# PE 18:0_22:6

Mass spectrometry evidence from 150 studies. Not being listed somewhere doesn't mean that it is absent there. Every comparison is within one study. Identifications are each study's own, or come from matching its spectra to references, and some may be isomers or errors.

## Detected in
liver (Mus musculus) [14 studies]
blood plasma (Homo sapiens) [10 studies]
blood serum (Mus musculus) [9 studies]
blood serum (Homo sapiens) [7 studies]
brain (Mus musculus) [5 studies]
heart (Mus musculus) [5 studies]
blood serum (Rattus norvegicus) [4 studies]
colon (Mus musculus) [3 studies]
liver (Eleutheronema tetradactylum) [2 studies]
breast milk (Homo sapiens) [2 studies]
intestinal contents (Larimichthys crocea) [2 studies]
hippocampus (Mus musculus) [2 studies]
skeletal muscle (Mus musculus) [2 studies]
skin (Mus musculus) [2 studies]
kidney (Mus musculus) [2 studies]
coelomic fluid (Azumapecten farreri) [1 study]
blood plasma (Canis lupus familiaris) [1 study]
liver (Canis lupus familiaris) [1 study]
lung (Canis lupus familiaris) [1 study]
lung (Canis lupus familiaris with Toxocara canis) [1 study]
sperm (Crassostrea gigas) [1 study]
oocytes (Crassostrea gigas) [1 study]
kidney marrow (Danio rerio) [1 study]
brain (Eleutheronema tetradactylum) [1 study]
intestine (Eleutheronema tetradactylum) [1 study]
blood plasma (Gallus gallus) [1 study]
blood plasma (Gallus gallus with Mycoplasma synoviae) [1 study]
blood serum (Gallus gallus) [1 study]
HCT116 cells (Homo sapiens) [1 study]
HONE-1 cells (Homo sapiens) [1 study]
HEK293T cells (Homo sapiens) [1 study]
MDA-MB-231 cells (Homo sapiens) [1 study]
iPSC-derived brain organoids (Homo sapiens) [1 study]
colorectal tumor (Homo sapiens) [1 study]
breast cancer xenograft (Homo sapiens with Mus musculus) [1 study]
breast cancer xenograft (Homo sapiens with Mus musculus with Gallus gallus) [1 study]
LIM1215 cells (Homo sapiens) [1 study]
NCI-H460 cells (Homo sapiens) [1 study]
HEC-1-B cells (Homo sapiens) [1 study]
left atrial appendage (Homo sapiens) [1 study]
tear fluid (Homo sapiens) [1 study]
seminal plasma (Homo sapiens) [1 study]
N/TERT-1 cells (Homo sapiens) [1 study]
786-O xenograft tumor (Homo sapiens with Mus musculus) [1 study]
glioma cells (Homo sapiens) [1 study]
Hep3B cells (Homo sapiens) [1 study]
cortical organoids (Homo sapiens) [1 study]
podocytes (Homo sapiens) [1 study]
Ramos cells (Homo sapiens) [1 study]
red blood cells (Homo sapiens) [1 study]
gingiva (Homo sapiens) [1 study]
oropharynx (Homo sapiens) [1 study]
meningioma (Homo sapiens) [1 study]
OVCAR-8 cells (Homo sapiens) [1 study]
786-O cells (Homo sapiens) [1 study]
cerebral cortex (Homo sapiens) [1 study]
corpus callosum (Homo sapiens) [1 study]
PANC-1 cells (Homo sapiens) [1 study]
SW1990 cells (Homo sapiens) [1 study]
breast cancer cell lines (Homo sapiens) [1 study]
bone marrow-derived dendritic cells (Mus musculus) [1 study]
embryonic fibroblasts (Mus musculus) [1 study]
striatum (Mus musculus) [1 study]
EO771 cells (Mus musculus) [1 study]
cancer-associated adipocytes (Mus musculus) [1 study]
tumor-associated macrophages (Mus musculus) [1 study]
heart left ventricle (Mus musculus) [1 study]
cecal contents (Mus musculus) [1 study]
medial prefrontal cortex (Mus musculus) [1 study]
skin wound (Mus musculus) [1 study]
spleen B cells (Mus musculus) [1 study]
inguinal white adipose tissue (Mus musculus) [1 study]
tear fluid (Mus musculus) [1 study]
blood plasma (Mus musculus) [1 study]
C2C12 cells (Mus musculus) [1 study]
hepatocytes (Mus musculus) [1 study]
milk (Mus musculus) [1 study]
colon contents (Mus musculus) [1 study]
colon contents (Mus musculus with Toxoplasma gondii) [1 study]
subcutaneous adipose tissue (Mus musculus) [1 study]
renal proximal tubule cells (Mus musculus) [1 study]
stomach (Mus musculus) [1 study]
lens (Mus musculus) [1 study]
lens fiber cells (Mus musculus) [1 study]
epididymal white adipose tissue (Mus musculus) [1 study]
visceral white adipose tissue (Mus musculus) [1 study]
CD8-positive T cells (Mus musculus) [1 study]
embryonic stem cells (Mus musculus) [1 study]
testis (Mus musculus) [1 study]
bone marrow-derived megakaryocytes (Mus musculus) [1 study]
cerebral cortex (Mus musculus) [1 study]
retina (Mus musculus) [1 study]
blood serum (Mus musculus with Babesia microti) [1 study]
alveolar macrophages (Mus musculus) [1 study]
skeletal muscle satellite cells (Ovis aries) [1 study]
left ventricle (Papio anubis) [1 study]
colon (Rattus norvegicus) [1 study]
esophagus (Rattus norvegicus) [1 study]
trigeminal nucleus caudalis (Rattus norvegicus) [1 study]
INS-1 cells (Rattus norvegicus) [1 study]
liver (Rattus norvegicus) [1 study]
cardiomyocytes (Rattus norvegicus) [1 study]
backfat (Sus scrofa) [1 study]
heart (Sus scrofa) [1 study]
liver (Sus scrofa) [1 study]
blood serum (Sus scrofa) [1 study]
bloodstream form (Trypanosoma brucei) [1 study]
blubber (Tursiops truncatus) [1 study]

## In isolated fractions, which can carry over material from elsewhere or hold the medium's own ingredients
Huh7 cells, Golgi apparatus (Homo sapiens) [1 study]
adipocytes, culture medium (Homo sapiens) [1 study]
brain, synaptic junctions (Mus musculus) [1 study]
brain, crude synaptosomal fraction (Rattus norvegicus) [1 study]
brain, synaptosomes (Rattus norvegicus) [1 study]
brain, synaptic junctions (Rattus norvegicus) [1 study]

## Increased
transplant recipients without GVHD (day 90) vs healthy sibling donors [human EDTA blood plasma from adults in HLA-identical sibling stem cell transplant pairs]: 1.9× (n=30)
transplant recipients at acute GVHD onset vs healthy sibling donors [human EDTA blood plasma from adults in HLA-identical sibling stem cell transplant pairs]: 2.5× (n=26)
ketogenic diet vs chow, at baseline (0 h) [blood serum of mice]: 4.3× (n=5)
high-fat diet vs normal chow diet [serum of Sprague-Dawley rats]: 2.3× (n=6)
critical vs asymptomatic COVID-19 [serum of adult COVID-19 patients without major comorbidities]: 1.7× (n=5)
fatal vs asymptomatic COVID-19 [serum of adult COVID-19 patients without major comorbidities]: 2.3× (n=16)
acute Toxoplasma gondii ME49 infection (day 10) vs PBS-gavaged uninfected [colonic contents of female C57BL/6J mice]: 2.8× (n=6)

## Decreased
oxymatrine 160 mg/kg (8 weeks) vs untreated, both on high-fat diet [serum of Sprague-Dawley rats]: 4.6× (n=6)
day 3 vs day 1 of megakaryocyte differentiation [megakaryocytes differentiated in culture with thrombopoietin from bone marrow cells of C57BL/6J mice]: quantified only in day 1 (n=3)
day 7 vs day 1 of megakaryocyte differentiation [megakaryocytes differentiated in culture with thrombopoietin from bone marrow cells of C57BL/6J mice]: quantified only in day 1 (n=3)
96 h after activation vs naive (0 h) [splenic CD8+ T cells from 8-week-old C57BL/6J mice, cultured in vitro]: 3.8× (n=3)
gonadotropin-treated idiopathic hypogonadotropic hypogonadism vs healthy [seminal plasma of men]: 13× (n=13)